## Rabbit plasma metabolites 2 minutes after intravenous Nitroproston versus saline

Nitroproston combines prostaglandin E2 with nitric oxide-donating nitrate fragments and is intended for inflammatory and obstructive airway disease. Chinchilla rabbits were injected into the ear vein with 0.25 mg/kg of the drug or with saline, and plasma taken 2 minutes later was analysed with a targeted panel of steroids, purines and amino acids.

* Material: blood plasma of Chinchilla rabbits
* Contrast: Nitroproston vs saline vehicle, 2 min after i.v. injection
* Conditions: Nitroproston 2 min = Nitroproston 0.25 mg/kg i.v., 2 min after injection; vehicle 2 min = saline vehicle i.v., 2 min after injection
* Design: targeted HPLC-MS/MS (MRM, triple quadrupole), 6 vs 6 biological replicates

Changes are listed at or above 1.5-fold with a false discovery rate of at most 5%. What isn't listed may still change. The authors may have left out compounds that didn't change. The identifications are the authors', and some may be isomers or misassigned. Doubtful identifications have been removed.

Of 13 compounds compared, 1 was higher and 4 lower in “Nitroproston 2 min” than in “vehicle 2 min”.

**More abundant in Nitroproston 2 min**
* Uric acid; 1.8-fold, 6/6 agree

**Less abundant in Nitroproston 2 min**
* Inosine; 13-fold, 5/5 agree
* Guanosine; 8.9-fold, 6/6 agree
* Adenine; 6.4-fold, 6/6 agree
* Xanthurenic acid; 1.5-fold, 6/6 agree

Within two minutes the purine nucleosides inosine and guanosine, along with adenine, are several-fold lower after the drug, while uric acid, a product of purine breakdown, is higher. Part of the gap comes from nucleoside levels rising in the saline animals at this time, and plasma nucleosides are sensitive to release from blood cells during sampling.